## Galactose versus glucose as carbon source in Streptococcus pneumoniae ear isolate 947 (serotype 14), LC-MS metabolites

Strain 947, a serotype 14 pneumococcus isolated from the ear, was grown in chemically defined RPMI with 0.5% galactose or 0.5% glucose to the same optical density. Galactose, a common sugar in host mucins, is metabolized by pneumococci through the Leloir and tagatose-6-phosphate routes and gives slower growth than glucose. Cell extracts were profiled by targeted HILIC LC-MS in negative mode.

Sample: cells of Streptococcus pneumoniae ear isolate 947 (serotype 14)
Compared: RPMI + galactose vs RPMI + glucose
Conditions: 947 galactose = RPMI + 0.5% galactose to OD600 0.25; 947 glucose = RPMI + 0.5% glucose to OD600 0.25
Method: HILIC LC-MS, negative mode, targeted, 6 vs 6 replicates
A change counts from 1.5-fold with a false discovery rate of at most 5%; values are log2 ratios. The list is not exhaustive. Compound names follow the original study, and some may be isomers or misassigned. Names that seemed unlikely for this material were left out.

Of 64 compounds tested, 4 were higher and 11 lower in “947 galactose” than in “947 glucose”.

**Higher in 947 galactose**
Glucose 6-phosphate: +4.9, 6/6 agree; 3-Phosphoglyceric acid: +3.4, 6/6 agree; Phosphoenolpyruvic acid: +2.1, 6/6 agree; Fructose 6-phosphate: +1.4, 6/6 agree.

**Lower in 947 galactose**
AMP: -2.2, 6/6 agree; Inosine: -2.1, 5/6 agree; Xanthine: -1.4, 6/6 agree; Glutamine: -1.2, 6/6 agree; Glutamic acid: -1.0, 6/6 agree; Alanine: -1.0, 6/6 agree; Orotidine: -0.9, 6/6 agree; Thymine: -0.9, 6/6 agree; 4-Hydroxyphenylpyruvic acid: -0.9, 6/6 agree; GABA: -0.8, 6/6 agree; UDP-N-acetylglucosamine: -0.7, 6/6 agree.

Sugar phosphates and lower glycolytic intermediates are higher in galactose-grown cells, while AMP, inosine and xanthine are lower. The hexose phosphates labelled glucose 6-phosphate and fructose 6-phosphate may not be fully resolved from galactose phosphates of the same mass, which accumulate on galactose. Glutamine, glutamic acid and alanine are reduced.